Title: Oxylipins released by human platelets after low-dose collagen-related peptide versus resting platelets

Washed platelets from healthy human donors were stimulated for 5 minutes with 1 µg/ml collagen-related peptide, a synthetic agonist of the glycoprotein VI collagen receptor, or were left unstimulated. The cell-free supernatants were analysed with a targeted LC-MRM assay for free fatty acids and oxylipins.

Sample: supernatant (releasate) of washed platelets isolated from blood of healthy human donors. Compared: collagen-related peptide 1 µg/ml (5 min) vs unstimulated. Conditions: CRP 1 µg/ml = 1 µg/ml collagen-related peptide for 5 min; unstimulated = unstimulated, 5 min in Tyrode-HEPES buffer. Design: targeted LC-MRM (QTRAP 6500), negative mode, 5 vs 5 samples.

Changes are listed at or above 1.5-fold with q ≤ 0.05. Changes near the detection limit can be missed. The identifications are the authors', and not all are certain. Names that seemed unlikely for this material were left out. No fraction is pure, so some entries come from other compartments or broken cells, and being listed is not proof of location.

Of 9 compounds tested, 7 were higher and none lower in “CRP 1 µg/ml” than in “unstimulated”.

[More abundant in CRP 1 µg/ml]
molecule	fold_change	replicates_agreeing
12-HETE	67x	5/5
Arachidonic acid	26x	5/5
12-HHTrE	17x	5/5
TXB2	14x	5/5
12-HEPE	10x	5/5
9-HODE	3.4x	5/5
13-HODE	1.8x	4/5

12-HETE shows the largest rise, followed by free arachidonic acid and the thromboxane-pathway products 12-HHTrE and TXB2. The linoleic acid product 13-HODE changes only slightly.